Leaf metabolites of uninoculated pea plants at pod filling versus first flowering

Pea plants (cultivar Finale) were grown under phosphate limitation without mycorrhizal fungus. They were sampled at 42 days, when the first flower opened, and at 56 days, when pods were filled with green seeds. At each stage the youngest fully developed leaf was taken, so the comparison is between leaves that formed at different stages of the plant's life, not the same leaf aging. Metabolites were profiled by GC-MS after silylation.

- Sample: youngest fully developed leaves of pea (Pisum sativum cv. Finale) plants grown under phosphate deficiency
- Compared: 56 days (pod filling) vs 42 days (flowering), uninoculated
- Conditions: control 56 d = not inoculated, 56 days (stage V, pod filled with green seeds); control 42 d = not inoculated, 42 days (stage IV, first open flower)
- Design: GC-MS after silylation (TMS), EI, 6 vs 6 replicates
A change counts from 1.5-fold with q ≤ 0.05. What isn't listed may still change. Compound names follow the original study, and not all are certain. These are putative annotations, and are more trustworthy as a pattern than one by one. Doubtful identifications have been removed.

Of 80 compounds tested, 10 were higher and 14 lower in “control 56 d” than in “control 42 d”.

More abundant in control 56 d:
Trisaccharide: 4.3x, 6/6 agree; Rhamnose: 3.2x, 6/6 agree; Stigmasterol: 3.2x, 6/6 agree; Arabinose: 3.2x, 6/6 agree; Neophytadiene: 3.2x, 6/6 agree; Mannose: 2.7x, 6/6 agree; Arabitol: 2.4x, 6/6 agree; Campesterol: 2.3x, 6/6 agree; beta-Sitosterol: 2.2x, 6/6 agree; Asparagine: 1.6x, 6/6 agree.

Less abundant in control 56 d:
Glyceric acid: 11x, 6/6 agree; Malonic acid: 9x, 3/3 agree; Threonine: 7.1x, 6/6 agree; Alanine: 5.9x, 6/6 agree; N-Acetylglutamic acid: 4.5x, 6/6 agree; Pipecolic acid: 3.8x, 6/6 agree; Glutamic acid: 3.6x, 6/6 agree; Proline: 3.6x, 3/3 agree; Fumaric acid: 2.8x, 6/6 agree; Isoleucine: 2.4x, 5/6 agree; Glycerol: 2.3x, 6/6 agree; 2-Oxoglutaric acid: 2.2x, 6/6 agree; Aspartic acid: 2x, 6/6 agree; Leucine: 1.6x, 6/6 agree.

At pod filling, several free amino acids are lower, including threonine, alanine, glutamate, proline and aspartate. This fits a period when nitrogen is being exported to developing seeds. The three phytosterols stigmasterol, campesterol and beta-sitosterol rise together, as do several sugars. Each group's six profiles are two technical repeats of three pooled biological samples.